Title: Leaf polar metabolites of Arabidopsis thaliana Col-0 after stepwise acclimation to 75 mM NaCl versus no added salt

Arabidopsis thaliana Col-0 plants in potting soil were irrigated with nutrient solution whose NaCl content was raised in 4-day steps of 10, 25, 50 and finally 75 mM. Plants stayed at 75 mM until harvest. Controls received no added NaCl. Rosette-leaf polar metabolites were profiled by GC-TOF-MS.

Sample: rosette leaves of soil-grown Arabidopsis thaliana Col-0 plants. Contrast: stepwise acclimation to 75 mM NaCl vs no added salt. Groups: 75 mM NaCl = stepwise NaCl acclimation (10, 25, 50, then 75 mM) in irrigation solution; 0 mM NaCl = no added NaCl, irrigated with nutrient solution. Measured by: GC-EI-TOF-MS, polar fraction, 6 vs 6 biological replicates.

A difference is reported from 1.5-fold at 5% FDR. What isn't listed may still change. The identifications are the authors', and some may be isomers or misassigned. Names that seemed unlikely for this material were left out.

Of 34 compounds tested, 9 were higher and 9 lower in “75 mM NaCl” than in “0 mM NaCl”.

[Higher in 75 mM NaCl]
- Raffinose: 12x, 6/6 agree
- Proline: 11x, 6/6 agree
- Galactinol: 5x, 6/6 agree
- Glycine: 4.6x, 6/6 agree
- Putrescine: 4.4x, 6/6 agree
- Threonine: 4x, 6/6 agree
- Phenylalanine: 2.9x, 6/6 agree
- Valine: 2.6x, 6/6 agree
- Sucrose: 2.5x, 6/6 agree

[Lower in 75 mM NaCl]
- Fumaric acid: 59x, 6/6 agree
- Phosphate: 8.2x, 6/6 agree
- Malic acid: 8.1x, 6/6 agree
- Succinic acid: 7.9x, 6/6 agree
- cis-Aconitic acid: 4.7x, 5/5 agree
- Citric acid: 4.4x, 6/6 agree
- Stearic acid: 2.4x, 6/6 agree
- Palmitic acid: 1.8x, 6/6 agree
- Aspartic acid: 1.7x, 6/6 agree

At the highest dose, raffinose and proline increase most. Galactinol, glycine, putrescine, threonine, phenylalanine, valine and sucrose also rise. On the other side, fumaric, malic, succinic, cis-aconitic and citric acids and phosphate drop sharply, consistent with organic acids giving way to amino acids and compatible solutes under salt.